== Polar metabolites in mature milk of Small-tail Han sheep (Ovis aries), negative ion mode ==

Milk from Small-tail Han ewes, a Chinese sheep breed, was collected at least two weeks after lambing and extracted with cold methanol, acetonitrile and water. Hydrophilic interaction chromatography with high-resolution mass spectrometry in negative ion mode was used to detect small polar molecules.

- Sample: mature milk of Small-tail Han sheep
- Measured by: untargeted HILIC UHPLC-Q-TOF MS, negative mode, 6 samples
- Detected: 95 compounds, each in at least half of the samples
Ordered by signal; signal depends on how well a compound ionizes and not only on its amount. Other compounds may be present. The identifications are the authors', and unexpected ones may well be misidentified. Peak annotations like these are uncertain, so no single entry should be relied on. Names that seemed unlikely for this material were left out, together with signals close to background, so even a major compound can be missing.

- Uridine
- Citric acid
- Allantoin
- UDP-N-acetylglucosamine
- Oleic acid
- UDP-glucose
- Palmitic acid
- Malic acid
- Inosine
- 2-Hydroxyglutaric acid
- 2-Oxoglutaric acid
- Taurine
- Stearic acid
- Adenine
- Glycerophosphoethanolamine
- Glutamic acid
- Orotic acid
- N-Acetylglucosamine 1-phosphate
- Gluconic acid
- GDP-fucose
- 4-Pyridoxic acid
- Isoleucine
- Benzoic acid
- Palmitoleic acid
- Dehydroascorbic acid
- cis-Aconitic acid
- Uric acid
- Pentadecanoic acid
- Carbamoylaspartic acid
- LPE 18:1
- GDP-mannose
- Ketoleucine
- UMP
- PE 36:3
- PC 36:3
- PC 34:2
- 3'-Galactosyllactose
- LPA 16:0
- 6-Phosphogluconic acid
- 6'-Sialyl-N-acetyllactosamine
- LPE 18:2
- Galactose
- Indoxyl sulfate
- Kynurenic acid
- N2,N2-Dimethylguanosine
- PE 36:2
- PI 36:2
- Ornithine
- 3-Hydroxybutyric acid
- Riboflavin
- Valine
- PI 38:4
- PI 16:0_18:1
- Glycerol 3-phosphate
- Hydroxyphenyllactic acid
- PC 36:4
- PS 18:0_18:2
- Serine
- LPC 18:0
- CDP-ethanolamine
- PI 38:5
- PE 36:4
- Pyridoxal
- Phosphoethanolamine
- Proline
- Cholesterol sulfate
- IMP
- PE 34:2
- UDP-glucuronic acid
- 2-Hydroxyisocaproic acid
- 2-Hydroxybutyric acid
- PE 38:5
- LPE 16:0
- FA 13:0
- PC 34:3
- CMP
- PE 34:1
- Isobutyrylglycine
- Arachidic acid
- N-Acetylglutamic acid
- Pseudouridine
- Deoxyinosine
- Hypotaurine
- PC 32:2
- Ascorbic acid
- Dihydroxyacetone phosphate
- N-Acetylglucosamine
- PE 34:3
- Fucose
- 2-Phosphoglyceric acid
- Azelaic acid
- 3-Hydroxyoctanoic acid
- GMP
- PS 18:0_20:4
- FA 24:1

The top of the list combines uridine, citrate and allantoin with nucleotide sugars (UDP-N-acetylglucosamine, UDP-glucose) and free fatty acids, chiefly oleic and palmitic. Orotic acid and sialylated glycans such as 6'-sialyl-N-acetyllactosamine are also detected. Because ionization varies by compound, ranks are not concentrations.